Title: Metabolites annotated in mouse cerebral cortex by negative-mode reverse-phase LC-MS

Cerebral cortex was taken from mice given quinpirole, a dopamine D2/D3 receptor agonist whose repeated dosing produces compulsive checking behaviour used to model obsessive-compulsive disorder, and from control mice. Tissue extracts were analysed by untargeted reverse-phase LC-MS in negative ion mode, and names were assigned by matching against spectral libraries. The list combines treated and control animals and gives the names only, without amounts.

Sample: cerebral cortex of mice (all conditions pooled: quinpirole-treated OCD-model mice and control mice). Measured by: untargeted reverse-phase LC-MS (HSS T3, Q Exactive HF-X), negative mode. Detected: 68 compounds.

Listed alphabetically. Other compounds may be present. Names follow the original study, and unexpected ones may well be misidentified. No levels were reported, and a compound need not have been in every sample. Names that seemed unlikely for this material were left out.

2-Aminoadipic acid
Adenosine
Adenylosuccinic acid
ADP
AMP
Ascorbic acid
Asp-Glu
CDP-ethanolamine
Cysteine-glutathione disulfide
Dehydroascorbic acid
dUMP
FAD
Fructose 1,6-bisphosphate
gamma-Glu-Gly
GDP-fucose
GDP-mannose
GlcCer
Glu-Ala
Glutamine
GMP
Guanosine
Hypoxanthine
IMP
Inosine
LPC 16:1
LPC 18:0
LPC 18:2
LPC 20:4
LPC 22:6
LPE 16:0
LPE 16:1
LPE 18:0
LPE 18:1
LPE 18:2
LPE 20:4
LPE 22:6
LPE P-18:0
LPE P-18:1
LPI 20:4
Malic acid
myo-Inositol
N-Acetylalanine
N-Acetylaspartic acid
N-Acetylglutamic acid
PC 16:0_20:4
PC 18:1_22:6
PE 16:0_18:1
PE 16:0_20:4
PE 16:0_22:6
PE 18:0_20:4
PE 18:1_22:6
PE P-16:0_22:6
PE P-18:0_20:4
PE P-18:0_22:6
Phenylalanine
Phosphoenolpyruvic acid
Phosphoethanolamine
Pyrophosphate
Sedoheptulose 7-phosphate
Succinic acid
Succinyladenosine
Tryptophan
Tyrosine
UDP-galactose
UDP-N-acetylglucosamine
Uridine
Xanthine
Xanthosine

The annotations include N-acetylaspartic acid, a metabolite made by neurons, along with many membrane lipids that carry docosahexaenoic acid (22:6) or are ethanolamine plasmalogens (PE P-), two lipid classes prominent in brain membranes. Nucleotides and energy intermediates such as ATP breakdown products, FAD, phosphoenolpyruvate and fructose 1,6-bisphosphate are present too. These can change quickly after death, so their detection says more about how the tissue was handled than about levels in the living brain.